## PE 16:0_20:3

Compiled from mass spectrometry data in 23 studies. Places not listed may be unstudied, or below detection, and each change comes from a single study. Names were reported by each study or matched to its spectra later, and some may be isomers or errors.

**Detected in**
liver (Mus musculus) [2 studies]
ovary (Canis lupus familiaris) [1 study]
HEK293T cells (Homo sapiens) [1 study]
iPSC-derived brain organoids (Homo sapiens) [1 study]
blood plasma (Homo sapiens) [1 study]
HEC-1-B cells (Homo sapiens) [1 study]
N/TERT-1 cells (Homo sapiens) [1 study]
SH-SY5Y cells (Homo sapiens) [1 study]
blood serum (Homo sapiens) [1 study]
meningioma (Homo sapiens) [1 study]
HepG2 cells (Homo sapiens) [1 study]
breast cancer cell lines (Homo sapiens) [1 study]
embryonic fibroblasts (Mus musculus) [1 study]
skin wound (Mus musculus) [1 study]
skin (Mus musculus) [1 study]
colon (Mus musculus) [1 study]
milk (Mus musculus) [1 study]
brain (Mus musculus) [1 study]
cerebral cortex (Mus musculus) [1 study]
cardiomyocytes (Rattus norvegicus) [1 study]
backfat (Sus scrofa) [1 study]

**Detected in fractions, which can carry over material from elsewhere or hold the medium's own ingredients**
Huh7 cells, Golgi apparatus (Homo sapiens) [1 study]

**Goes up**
fatal vs asymptomatic COVID-19, in serum of adult COVID-19 patients without major comorbidities: 1.9x (n=16)
grade III (anaplastic) vs grade I (benign) meningioma, in human meningioma tumour tissue: 3x (n=6)